**Metabolites in feces of untreated laboratory mice (LC-MS, negative ion mode)**

Fecal pellets were collected from healthy, untreated mice that served as controls in a study of gut microbiota and pseudorabies virus infection. Metabolites were extracted in cold methanol and profiled by untargeted reverse-phase LC-MS in negative ion mode, which favours acids, bile acids and anionic lipids.

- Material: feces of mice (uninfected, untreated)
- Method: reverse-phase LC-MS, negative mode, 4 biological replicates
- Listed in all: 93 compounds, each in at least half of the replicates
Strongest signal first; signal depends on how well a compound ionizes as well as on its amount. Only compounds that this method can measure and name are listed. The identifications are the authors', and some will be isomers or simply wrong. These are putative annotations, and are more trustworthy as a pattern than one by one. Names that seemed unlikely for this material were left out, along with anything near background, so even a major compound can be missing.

- FA 20:3
- Cholesterol sulfate
- Leucine or Isoleucine
- FA 22:6
- Pentadecanoic acid
- Adrenic acid
- LPE 15:0
- Tyrosine
- 9,10-DiHOME
- Adenine
- Uracil
- LPE 16:0
- 7-Ketodeoxycholic acid
- Azelaic acid
- LPG 18:1
- 7-Hydroxy-3-oxocholanoic acid
- 3-(3-Hydroxyphenyl)propanoic acid
- 12-Ketodeoxycholic acid
- LPG 16:0
- Enterolactone
- Ferulic acid
- 4-Hydroxyphenylacetic acid
- Myristic acid
- 11-Eicosenoic acid
- Dihydroferulic acid
- 2'-Deoxyinosine
- Lithocholic acid
- 3,7-Dihydroxy-12-oxocholanoic acid
- Allolithocholic acid
- Aspartic acid
- FA 22:4
- 11,14-Eicosadienoic acid
- Dodecanedioic acid
- FA 20:2
- Docosapentaenoic acid
- Deoxyguanosine
- N-Acetylneuraminic acid
- Deoxyuridine
- Serine
- 4-Pyridoxic acid
- GABA
- LPE 18:2
- FA 20:1
- Heptadecanoic acid
- N-Acetylgalactosamine
- Galacturonic acid
- Pseudouridine
- Galactose
- 3-Hydroxy-3-methylglutaric acid
- Pyruvic acid
- Guanosine
- Glyceric acid
- 2-Oxobutanoic acid
- 2-Hydroxy-3-methylbutyric acid
- Taurochenodeoxycholic acid
- Glycine
- Isolithocholic acid
- LPE 18:1
- Lauric acid
- Phenylacetic acid
- Xanthosine
- LPE 17:0
- 3-Oxocholic acid
- LPI 18:0
- 5-Methyluridine
- gamma-Glu-Ile
- 3-Hydroxymyristic acid
- Xylose
- LPE 16:1
- Dihydrocaffeic acid
- Glu-Val
- Glu-Leu
- 3-Hydroxybutyric acid
- Gly-Leu
- LPE 20:4
- Leu-Leu
- Leu-Val
- gamma-Glu-Leu
- Glutaric acid
- Catechol
- Glu-Tyr
- Gly-Val
- LPC 18:2
- Caproic acid
- Indolelactic acid
- Protocatechuic acid
- Glycerophosphoinositol
- LPC 18:1
- Caffeic acid
- 7-Methylguanine
- LPC 16:1
- Ala-Leu
- Indoxyl sulfate

Free long-chain fatty acids and cholesterol sulfate lead the list, alongside secondary bile acids such as 7-ketodeoxycholic and lithocholic acid, which gut bacteria make from host bile acids. Plant-derived phenolics and their bacterial products, including dihydroferulic acid and the lignan metabolite enterolactone, reflect the chow and microbial metabolism.